Cer 14:0;O2/20:0

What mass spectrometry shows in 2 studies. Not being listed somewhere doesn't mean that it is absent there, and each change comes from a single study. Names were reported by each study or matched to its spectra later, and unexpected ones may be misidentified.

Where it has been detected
- wing (Bombyx mori) — 1 study
- larva (Thitarodes xiaojinensis) — 1 study
- larva (Thitarodes xiaojinensis with Ophiocordyceps sinensis) — 1 study

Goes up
- ApoD2 knockout vs wild type [wings of Bombyx mori pupae at stage P3]: 2.9x (n=4)